Metabolite differences between fruits and flowers of Oldenlandia corymbosa

Oldenlandia corymbosa, a small Rubiaceae herb related to the medicinal O. diffusa, sets small capsular fruits while it is still flowering. Fruits and flowers were collected from the same nursery plants at the same time. Both tissues were freeze-dried, extracted in methanol and profiled by widely targeted LC-MS/MS in negative ion mode, with fruits compared against flowers.

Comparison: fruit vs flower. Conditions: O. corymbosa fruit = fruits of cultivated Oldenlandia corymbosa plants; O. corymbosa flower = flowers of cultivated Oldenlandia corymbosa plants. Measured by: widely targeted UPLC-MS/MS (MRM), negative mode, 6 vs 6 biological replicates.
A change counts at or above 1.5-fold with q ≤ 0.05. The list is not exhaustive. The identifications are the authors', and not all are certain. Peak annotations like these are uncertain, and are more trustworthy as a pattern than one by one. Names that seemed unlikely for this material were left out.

Of 40 compounds tested, 19 were higher and 13 lower in “O. corymbosa fruit” than in “O. corymbosa flower”.

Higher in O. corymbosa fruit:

| metabolite | factor | consistent replicates |
| --- | --- | --- |
| Rubiadin | 160x | 6/6 |
| 2-Hydroxy-3-methylanthraquinone | 120x | 6/6 |
| Deacetylasperuloside | 56x | 6/6 |
| 1-Caffeoyl-beta-D-glucose (tentative) | 56x | 6/6 |
| 2-Hydroxy-3-hydroxymethylanthraquinone | 36x | 6/6 |
| Alizarin (tentative) | 16x | 6/6 |
| Hedyotisol B (tentative) | 7.5x | 6/6 |
| Caffeic acid | 7.2x | 6/6 |
| Lucidin | 5x | 6/6 |
| Vanillic acid | 3.8x | 6/6 |
| 6-O-p-Coumaroylscandoside methyl ester | 3.8x | 6/6 |
| Isochlorogenic acid B | 3.5x | 6/6 |
| Asperulosidic acid | 2.5x | 6/6 |
| Sinapic acid | 2.2x | 6/6 |
| Phosphoethanolamine | 2.2x | 6/6 |
| Syringic acid | 1.9x | 6/6 |
| Loganic acid | 1.6x | 6/6 |
| Ursolic acid (tentative) | 1.6x | 6/6 |
| Phenylacetic acid | 1.6x | 6/6 |

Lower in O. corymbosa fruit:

| molecule | factor | consistent replicates |
| --- | --- | --- |
| Kaempferol 3-sophoroside | 13x | 6/6 |
| Isoquercitrin | 8.8x | 6/6 |
| 5-p-Coumaroylquinic acid | 6.6x | 6/6 |
| 10-O-Caffeoylgeniposidic acid | 5.8x | 6/6 |
| Coumaroylquinic acid | 5.6x | 6/6 |
| Ferulic acid (tentative) | 4.7x | 6/6 |
| 1-O-p-Coumaroyl-beta-D-glucose | 4.5x | 5/5 |
| Deacetylasperulosidic acid methyl ester | 2.7x | 6/6 |
| 10-O-p-Coumaroylgeniposidic acid | 2.3x | 6/6 |
| 1-(4-Hydroxybenzoyl)glucose | 2.1x | 6/6 |
| Cryptochlorogenic acid | 2x | 6/6 |
| 4-Hydroxybenzoic acid | 1.9x | 6/6 |
| 4-Hydroxybenzaldehyde | 1.7x | 6/6 |

Fruits hold far more anthraquinones, with rubiadin about 164-fold and 2-hydroxy-3-methylanthraquinone about 118-fold higher. The iridoid deacetylasperuloside is also 56-fold higher in fruits. Flowers instead are richer in flavonol glycosides such as kaempferol 3-sophoroside and isoquercitrin, and in coumaroylquinic acids.